Metabolites annotated in mouse blood plasma by negative-mode reverse-phase LC-MS

This plasma comes from mice given quinpirole, a dopamine D2/D3 receptor agonist whose repeated dosing induces compulsive checking used to model obsessive-compulsive disorder, and from control mice. The samples were pooled here to list the small molecules detected in mouse plasma in negative ion mode.

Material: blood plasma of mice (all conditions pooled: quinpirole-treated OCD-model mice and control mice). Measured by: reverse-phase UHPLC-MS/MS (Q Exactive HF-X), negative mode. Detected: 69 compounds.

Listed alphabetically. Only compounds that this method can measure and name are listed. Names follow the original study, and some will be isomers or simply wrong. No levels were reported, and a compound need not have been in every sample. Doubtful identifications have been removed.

- 12,13-DiHOME
- 13-HODE
- 2-Hydroxy-3-methylbutyric acid
- 3-Hydroxyisobutyric acid
- 3-Hydroxyphenylacetic acid sulfate
- 7-Ketodeoxycholic acid
- Aconitic acid
- ADP
- AMP
- Aspartic acid
- Citrulline
- Cysteine-glutathione disulfide
- Deoxycholic acid
- Dihydroferulic acid 4-O-sulfate
- Equol 4'-O-glucuronide
- Equol sulfate
- Ferulic acid 4-sulfate
- gamma-Glu-Met
- gamma-Glu-Phe
- gamma-Glu-Val
- Glutamine
- GMP
- Hexadecanedioic acid
- Hydroxyphenyllactic acid
- Indolelactic acid
- Indoxyl sulfate
- Isocitric acid
- LPC 14:0
- LPC 16:1
- LPC 17:0
- LPC 17:1
- LPC 18:0
- LPC 18:2
- LPC 18:3
- LPC 20:0
- LPC 20:2
- LPC 20:4
- LPC 20:5
- LPC 22:4
- LPC 22:6
- LPE 16:0
- LPE 16:1
- LPE 18:1
- LPE 20:3
- LPE 20:4
- LPE 22:6
- Malic acid
- N-Acetylglutamic acid
- N-Acetylglutamine
- N-Acetylleucine
- N-Acetylmethionine
- N-Acetylphenylalanine
- N-Acetyltyrosine
- N-Acetylvaline
- Orotic acid
- p-Cresol sulfate
- PC 16:1_22:6
- PC 18:1_22:6
- PE 16:0_20:4
- PE 16:0_22:6
- PE 18:1_20:4
- PE P-16:0_22:6
- Ribose
- Suberic acid
- Succinic acid
- Tetradecanedioic acid
- Tyrosine
- UMP
- Uric acid

Many of the names are products of gut bacteria or of diet processed by them, such as indoxyl sulfate, p-cresol sulfate, deoxycholic acid, and sulfate and glucuronide conjugates of equol and ferulic acid, which come from plant compounds in standard chow. Lysophosphatidylcholines and lysophosphatidylethanolamines with a range of acyl chains make up a large part of the list. Only names are given, so nothing can be said about relative amounts.